# Mouse brain polar metabolites after a lethal dose of etomidate versus untreated controls, HILIC negative mode

Etomidate is an imidazole intravenous anaesthetic that enhances GABA-A receptor signalling and also blocks adrenal 11β-hydroxylase. Its misuse has been linked to reward-related behaviour and to damage in brain and liver. Mice were given a lethal dose, and their brain tissue (cerebellum and olfactory bulbs removed) was compared by untargeted HILIC LC-MS with brain tissue from mice that received no etomidate.

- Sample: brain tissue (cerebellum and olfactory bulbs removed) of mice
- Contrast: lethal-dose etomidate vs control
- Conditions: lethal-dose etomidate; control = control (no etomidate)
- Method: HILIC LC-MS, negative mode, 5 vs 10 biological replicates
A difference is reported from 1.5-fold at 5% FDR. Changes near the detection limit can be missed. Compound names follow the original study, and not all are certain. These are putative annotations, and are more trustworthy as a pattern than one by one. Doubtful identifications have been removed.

Of 80 compounds compared, 2 were higher and 1 lower in “lethal-dose etomidate” than in “control”.

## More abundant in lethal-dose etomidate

| Compound | Fold |
| --- | --- |
| Pyroglutamic acid | 1.7x |
| Pyruvic acid | 1.7x |

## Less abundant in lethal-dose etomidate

| Molecule | Fold |
| --- | --- |
| UDP-glucose | 1.8x |

A few polar metabolites shifted, all modestly: pyruvic acid and pyroglutamic acid were higher, and UDP-glucose was lower. The treated animals died from the dose, so agonal and early post-mortem processes may contribute to the differences.